# Glycerophosphocholine (entries 1 to 258 of 517)

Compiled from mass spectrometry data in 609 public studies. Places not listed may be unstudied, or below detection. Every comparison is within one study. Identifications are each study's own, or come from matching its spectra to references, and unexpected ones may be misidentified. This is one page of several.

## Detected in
* blood serum (Mus musculus)  44 studies
* blood plasma (Homo sapiens)  38 studies
* blood serum (Homo sapiens)  33 studies
* feces (Mus musculus)  27 studies
* liver (Mus musculus)  27 studies
* feces (Homo sapiens)  19 studies
* blood serum (Rattus norvegicus)  14 studies
* blood plasma (Mus musculus)  12 studies
* brain (Mus musculus)  9 studies
* blood (Homo sapiens)  8 studies
* hippocampus (Mus musculus)  6 studies
* cecal contents (Mus musculus)  6 studies
* heart (Mus musculus)  5 studies
* cultured cells (Saccharomyces cerevisiae)  5 studies
* saliva (Homo sapiens)  4 studies
* colon contents (Mus musculus)  4 studies
* bone marrow-derived macrophages (Mus musculus)  4 studies
* blood plasma (Rattus norvegicus)  4 studies
* cultured cells (Schizosaccharomyces pombe)  4 studies
* blood serum (Sus scrofa)  4 studies
* blood plasma (Bos taurus)  3 studies
* milk (Bos taurus)  3 studies
* leaf (Camellia sinensis)  3 studies
* head (Drosophila melanogaster)  3 studies
* cecal contents (Gallus gallus)  3 studies
* urine (Homo sapiens)  3 studies
* breast milk (Homo sapiens)  3 studies
* red blood cells (Homo sapiens)  3 studies
* cerebral cortex (Mus musculus)  3 studies
* RAW264.7 cells (Mus musculus)  3 studies
* kidney (Mus musculus)  3 studies
* gastrocnemius muscle (Mus musculus)  3 studies
* longissimus dorsi muscle (Ovis aries)  3 studies
* blood serum (Ovis aries)  3 studies
* bloodstream form (Trypanosoma brucei)  3 studies
* leaf (Arabidopsis thaliana)  2 studies
* blood serum (Bos taurus)  2 studies
* rumen fluid (Bos taurus)  2 studies
* liver (Eleutheronema tetradactylum)  2 studies
* blood plasma (Gallus gallus)  2 studies
* blood serum (Gallus gallus)  2 studies
* HEK293 cells (Homo sapiens)  2 studies
* HepG2 cells (Homo sapiens)  2 studies
* seminal plasma (Homo sapiens)  2 studies
* U2OS cells (Homo sapiens)  2 studies
* A549 cells (Homo sapiens)  2 studies
* AGS cells (Homo sapiens)  2 studies
* cultured cells (Komagataella phaffii)  2 studies
* intestinal contents (Larimichthys crocea)  2 studies
* promastigotes (Leishmania donovani)  2 studies
* testis (Mus musculus)  2 studies
* tumor-associated macrophages (Mus musculus)  2 studies
* intestinal contents (Mus musculus)  2 studies
* skeletal muscle (Mus musculus)  2 studies
* quadriceps muscle (Mus musculus)  2 studies
* grain (Oryza sativa)  2 studies
* esophagus (Rattus norvegicus)  2 studies
* liver (Rattus norvegicus)  2 studies
* cecal content (Rattus norvegicus)  2 studies
* feces (Rattus norvegicus)  2 studies
* leaf (Solanum tuberosum)  2 studies
* heart (Sus scrofa)  2 studies
* immature Sertoli cells (Sus scrofa)  2 studies
* biceps femoris muscle (Sus scrofa)  2 studies
* milk (Sus scrofa)  2 studies
* leaf (Vitis vinifera)  2 studies
* intestinal contents (Acrossocheilus fasciatus)  1 study
* salivary gland (Aedes aegypti)  1 study
* skin (Ahaetulla prasina)  1 study
* milk (Ailuropoda melanoleuca)  1 study
* leaf (Amaranthus caudatus)  1 study
* seed (Amaranthus caudatus)  1 study
* leaf (Amaranthus cruentus)  1 study
* seed (Amaranthus cruentus)  1 study
* leaf (Amaranthus hypochondriacus)  1 study
* seed (Amaranthus hypochondriacus)  1 study
* embryo (Anopheles gambiae)  1 study
* abdomen (Apis mellifera)  1 study
* hemolymph (Apis mellifera)  1 study
* liver (Aquarana catesbeiana)  1 study
* leaf (Arabidopsis lyrata)  1 study
* leaf (Arabidopsis thaliana with Botrytis cinerea)  1 study
* leaf (Arabidopsis thaliana with Pseudomonas syringae)  1 study
* polyp (Aurelia coerulea)  1 study
* polyp (Aurelia coerulea with Bacillus paramycoides)  1 study
* fruiting body (Auricularia heimuer)  1 study
* cultured cells (Auxenochlorella pyrenoidosa)  1 study
* coelomic fluid (Azumapecten farreri)  1 study
* taproot (Beta vulgaris)  1 study
* brain (Bombus terrestris)  1 study
* whole larva (Bombyx mori)  1 study
* liver (Bos grunniens)  1 study
* rumen fluid (Bos grunniens)  1 study
* milk (Bos grunniens)  1 study
* jejunum (Bos grunniens)  1 study
* jejunum (Bos grunniens with Escherichia coli)  1 study
* jejunum (Bos grunniens with Escherichia coli with Pediococcus pentosaceus)  1 study
* jejunal contents (Bos taurus)  1 study
* feces (Bos taurus)  1 study
* mammary epithelial cells (Bos taurus)  1 study
* milk (Bubalus bubalis)  1 study
* tea infusion (Camellia sinensis)  1 study
* milk (Camelus bactrianus)  1 study
* cultured cells (Candida albicans)  1 study
* blood serum (Canis lupus familiaris)  1 study
* blood plasma (Canis lupus familiaris)  1 study
* blood plasma (Capra hircus)  1 study
* semen (Capra hircus)  1 study
* rumen fluid (Capra hircus)  1 study
* testis (Capra hircus)  1 study
* blood serum (Capra hircus)  1 study
* milk (Capra hircus)  1 study
* uterus (Capra hircus)  1 study
* antler tip mesenchyme (Cervus nippon)  1 study
* seed (Chenopodium quinoa)  1 study
* cultured cells (Chlamydomonas reinhardtii)  1 study
* cultured cells (Chlorella)  1 study
* cultured cells (Chlorella sp.)  1 study
* cultured cells (Chromochloris zofingiensis)  1 study
* sperm (Crassostrea gigas)  1 study
* oocytes (Crassostrea gigas)  1 study
* CHO cells (Cricetulus griseus)  1 study
* root (Cucurbita pepo)  1 study
* hindgut (Cyprinus carpio)  1 study
* hindgut (Cyprinus carpio with Aeromonas hydrophila)  1 study
* intestinal contents (Cyprinus carpio)  1 study
* xylem (Dalbergia odorifera)  1 study
* larva (Danio rerio)  1 study
* intestine (Danio rerio)  1 study
* mycelium (Diaporthe nobilis with Bacillus velezensis)  1 study
* tuber (Dioscorea polystachya)  1 study
* bulbil (Dioscorea polystachya)  1 study
* whole body (Drosophila melanogaster)  1 study
* gut (Eisenia fetida)  1 study
* brain (Eleutheronema tetradactylum)  1 study
* intestine (Eleutheronema tetradactylum)  1 study
* epidermis (Epinephelus fuscoguttatus x Epinephelus lanceolatus)  1 study
* milk (Equus asinus)  1 study
* milk (Equus caballus)  1 study
* floral nectar (Eriobotrya japonica)  1 study
* honey (Eriobotrya japonica)  1 study
* hepatopancreas (Eriocheir sinensis)  1 study
* cultured cells (Euglena gracilis)  1 study
* blood serum (Felis catus)  1 study
* feces (Felis catus)  1 study
* root (Fragaria x ananassa)  1 study
* fruit (Fragaria x ananassa)  1 study
* fruit (Fragaria × ananassa)  1 study
* mycelium (Fusarium oxysporum)  1 study
* lung (Gallus gallus)  1 study
* lung (Gallus gallus with Avian orthoavulavirus 1)  1 study
* blood plasma (Gallus gallus with Mycoplasma synoviae)  1 study
* cecum (Gallus gallus)  1 study
* jejunal contents (Gallus gallus)  1 study
* feces (Gallus gallus)  1 study
* liver (Gallus gallus)  1 study
* subcutaneous adipose tissue (Gallus gallus domesticus)  1 study
* tuber (Gastrodia elata with Heyndrickxia coagulans)  1 study
* leaf (Ginkgo biloba)  1 study
* root (Glycine max)  1 study
* seed (Glycine max)  1 study
* cultured cells (Hannaella zeae)  1 study
* erythroblasts (Homo sapiens)  1 study
* SiHa cells (Homo sapiens)  1 study
* semen (Homo sapiens)  1 study
* HONE-1 cells (Homo sapiens)  1 study
* T47D cells (Homo sapiens)  1 study
* MT-4 cells (Homo sapiens)  1 study
* HAP1 cells (Homo sapiens)  1 study
* colorectal tumor (Homo sapiens)  1 study
* carotid atherosclerotic plaque (Homo sapiens)  1 study
* NCI-H2452 cells (Homo sapiens)  1 study
* nasal lavage fluid (Homo sapiens)  1 study
* vaginal secretion (Homo sapiens)  1 study
* vagina (Homo sapiens)  1 study
* MDA-MB-231 cells (Homo sapiens)  1 study
* HCT116 cells (Homo sapiens)  1 study
* colostrum (Homo sapiens)  1 study
* dried blood spot (Homo sapiens)  1 study
* stomach (Homo sapiens)  1 study
* diabetic foot ulcer (Homo sapiens with Staphylococcus aureus)  1 study
* THLE-2 cells (Homo sapiens)  1 study
* RPTEC/TERT1 cells (Homo sapiens)  1 study
* left atrial appendage (Homo sapiens)  1 study
* cerebrospinal fluid (Homo sapiens)  1 study
* CD14+ monocytes (Homo sapiens)  1 study
* synovial fluid (Homo sapiens)  1 study
* thrombus (Homo sapiens)  1 study
* adipose tissue (Homo sapiens)  1 study
* skin fibroblasts (Homo sapiens)  1 study
* tear fluid (Homo sapiens)  1 study
* A549 cells (Homo sapiens with Alphainfluenzavirus influenzae)  1 study
* glioma cells (Homo sapiens)  1 study
* vitreous humor (Homo sapiens)  1 study
* biliary organoids (Homo sapiens)  1 study
* gastric cancer cell lines (Homo sapiens)  1 study
* AGS cells (Homo sapiens with Helicobacter pylori)  1 study
* AGS cells (Homo sapiens with Helicobacter pylori with Latilactobacillus sakei)  1 study
* colon (Homo sapiens)  1 study
* corneal epithelial cells (Homo sapiens)  1 study
* corneal epithelial cells (Homo sapiens with Panax notoginseng)  1 study
* A2780/DDP cells (Homo sapiens)  1 study
* breast (Homo sapiens)  1 study
* bronchial epithelial lining fluid (Homo sapiens)  1 study
* sputum (Homo sapiens)  1 study
* Ramos cells (Homo sapiens)  1 study
* colorectal cancer organoids (Homo sapiens)  1 study
* B cells (Homo sapiens)  1 study
* B cells (Homo sapiens with Human gammaherpesvirus 4)  1 study
* PC-3M cells (Homo sapiens)  1 study
* skin (Homo sapiens)  1 study
* patient-derived xenograft tumor (Homo sapiens with Mus musculus)  1 study
* breast tumor (Homo sapiens)  1 study
* meconium (Homo sapiens)  1 study
* leukocytes (Homo sapiens)  1 study
* HepaRG cells (Homo sapiens)  1 study
* hepatocytes (Homo sapiens)  1 study
* oropharynx (Homo sapiens)  1 study
* uterine fluid (Homo sapiens)  1 study
* SCC13 cells (Homo sapiens)  1 study
* MCF-7 cells (Homo sapiens)  1 study
* milk (Homo sapiens)  1 study
* liver (Homo sapiens)  1 study
* glioblastoma xenograft (Homo sapiens with Mus musculus)  1 study
* nasal mucus (Homo sapiens)  1 study
* H9 embryonic stem cells (Homo sapiens)  1 study
* regulatory T cells (Homo sapiens)  1 study
* ascending aorta (Homo sapiens)  1 study
* colorectum (Homo sapiens)  1 study
* OVCAR-8 cells (Homo sapiens)  1 study
* 786-O cells (Homo sapiens)  1 study
* follicular fluid (Homo sapiens)  1 study
* in vitro-differentiated adipocytes (Homo sapiens)  1 study
* THP-1 cells (Homo sapiens)  1 study
* pancreas (Homo sapiens)  1 study
* Panc 10.05 cells (Homo sapiens)  1 study
* ISE6 cells (Ixodes scapularis)  1 study
* ISE6 cells (Ixodes scapularis with Anaplasma phagocytophilum)  1 study
* ISE6 cells (Ixodes scapularis with Borrelia burgdorferi)  1 study
* ISE6 cells (Ixodes scapularis with Rickettsia buchneri)  1 study
* hemolymph plasma (Litopenaeus vannamei with Vibrio parahaemolyticus)  1 study
* bud (Lycium barbarum)  1 study
* forewing (Lycorma delicatula)  1 study
* anterior insular cortex (Macaca fascicularis)  1 study
* parietal cortex (Macaca fascicularis)  1 study
* primary visual cortex (Macaca fascicularis)  1 study
* colon (Macaca fascicularis)  1 study
* hemolymph (Macrobrachium rosenbergii)  1 study
* flower bud (Malus domestica)  1 study
* seed (Medicago truncatula)  1 study
* cultured cells (Mesotaenium endlicherianum)  1 study
* acute myeloid leukemia cells (Mus musculus)  1 study
* bone marrow mesenchymal stromal cells (Mus musculus)  1 study
* bone marrow-derived dendritic cells (Mus musculus)  1 study
* LSK cells (Mus musculus)  1 study
* feces (Mus musculus with Romboutsia ilealis)  1 study
* sperm (Mus musculus)  1 study
* hematopoietic stem cells (Mus musculus)  1 study